4-Methylguaiacol sulfate

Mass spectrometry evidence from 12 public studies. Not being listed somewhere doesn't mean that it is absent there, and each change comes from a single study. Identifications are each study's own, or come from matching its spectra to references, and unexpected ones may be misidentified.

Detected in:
- blood plasma (Homo sapiens); 9 studies
- blood serum (Homo sapiens); 3 studies
- urine (Homo sapiens); 2 studies